## Plasma metabolites in Parkinson's disease versus healthy controls, negative-ion LC-MS

Parkinson's disease is a neurodegenerative disorder marked by loss of dopamine-producing neurons and frequent gut symptoms such as constipation. Fasting plasma was taken from patients recruited at a neurology clinic, with and without probable REM sleep behavior disorder, and from healthy controls recruited during the same period. Metabolites were profiled by reverse-phase LC-MS in negative ion mode and identified by database matching.

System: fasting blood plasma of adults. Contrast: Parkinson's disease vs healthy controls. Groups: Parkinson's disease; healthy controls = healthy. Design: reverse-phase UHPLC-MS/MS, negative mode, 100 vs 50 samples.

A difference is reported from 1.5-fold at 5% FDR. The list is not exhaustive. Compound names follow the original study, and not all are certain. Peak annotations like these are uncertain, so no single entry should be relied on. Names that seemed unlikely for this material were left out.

Of 111 compounds compared, 3 were higher and 2 lower in “Parkinson's disease” than in “healthy controls”.

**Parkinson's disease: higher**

| name | fold | q |
| --- | --- | --- |
| Guaiacol sulfate | 2.3× | 0.002 |
| p-Cresol sulfate | 2.2× | 0.0007 |
| Phenylacetylglutamine | 2.1× | 2e-06 |

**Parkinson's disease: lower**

| name | fold | q |
| --- | --- | --- |
| Theophylline | 1.9× | 7e-06 |
| SM 33:1;O2 | 1.5× | 2e-05 |

p-Cresol sulfate, phenylacetylglutamine and guaiacol sulfate are formed from gut bacterial metabolism of aromatic amino acids and phenolics, and are higher in the patients. Theophylline, a caffeine breakdown product, is lower, which fits lower coffee intake among people with Parkinson's disease. Patients were not selected as drug-naive, so dopaminergic medication and its metabolites may contribute to differences in plasma.